TG 18:1_18:2_22:6

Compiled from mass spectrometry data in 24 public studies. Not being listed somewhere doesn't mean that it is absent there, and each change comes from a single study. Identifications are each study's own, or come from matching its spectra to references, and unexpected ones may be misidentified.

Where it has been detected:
* liver (Mus musculus)  5 studies
* blood plasma (Homo sapiens)  3 studies
* heart (Mus musculus)  3 studies
* blood plasma (Mus musculus)  2 studies
* kidney marrow (Danio rerio)  1 study
* blood serum (Homo sapiens)  1 study
* OVCAR-8 cells (Homo sapiens)  1 study
* PANC-1 cells (Homo sapiens)  1 study
* gastrocnemius muscle (Mus musculus)  1 study
* skin wound (Mus musculus)  1 study
* skin (Mus musculus)  1 study
* colon (Mus musculus)  1 study
* hepatocytes (Mus musculus)  1 study
* kidney (Mus musculus)  1 study
* testis (Mus musculus)  1 study
* retina (Mus musculus)  1 study
* liver (Sus scrofa)  1 study

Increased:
* high-MUFA diet vs low-fat diet, both at room temperature [interscapular brown adipose tissue of mice]: 2.1× (n=5)
* MMD knockout vs non-targeting control [human OVCAR-8 ovarian carcinoma cells]: 4.5× (n=3)

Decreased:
* four weeks of swimming exercise vs sedentary [heart tissue of C57BL/6J mice]: 3.9× (n=5)
* four weeks of swimming exercise vs sedentary [heart tissue of C57BL/6J mice]: 4× (n=5)